**Small molecules in Lactococcus lactis spent whey after 24 h growth of Acetobacter ghanensis**

Filter-sterilized whey left after fermentation of cow milk by Lactococcus lactis kefir isolates was inoculated with Acetobacter ghanensis isolates from kefir and incubated for 24 h at 30 °C. Acetobacter are acetic acid bacteria that oxidize sugars incompletely, releasing acids such as gluconate into the medium. Metabolites were measured by flow-injection mass spectrometry in negative mode and annotated by accurate mass only.

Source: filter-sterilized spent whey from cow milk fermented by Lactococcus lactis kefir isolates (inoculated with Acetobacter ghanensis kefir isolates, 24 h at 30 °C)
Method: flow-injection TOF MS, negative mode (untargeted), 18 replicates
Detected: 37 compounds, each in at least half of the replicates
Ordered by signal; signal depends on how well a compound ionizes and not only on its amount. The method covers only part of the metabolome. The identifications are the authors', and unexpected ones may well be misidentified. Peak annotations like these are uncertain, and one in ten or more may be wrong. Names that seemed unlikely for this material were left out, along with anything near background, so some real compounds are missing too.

Glucose 6-phosphate
Glucose
Gluconic acid
Glycerophosphoethanolamine
Malic acid
Orotic acid
Lactic acid
Uric acid
3-Methyl-2-oxobutanoic acid
Creatinine
Succinic acid
N-Acetylneuraminic acid
Pantothenic acid
Glutamic acid
Acetic acid
Glycerol 3-phosphate
Pyruvic acid
Caprylic acid
3-Phosphoglyceric acid
2-Isopropylmalic acid
3-Hydroxybutyric acid
Phenylalanine
Ketoleucine
Aspartic acid
Leucine
Proline
Allantoin
Phosphoenolpyruvic acid
2-Oxoglutaric acid
Ornithine
Inosine
Tryptophan
Glutamine
Riboflavin
AMP
Lysine
Arginine

Gluconic acid is the third most intense ion, consistent with Acetobacter oxidizing glucose to gluconate. Two A. ghanensis isolates grown on whey from different L. lactis strains are pooled.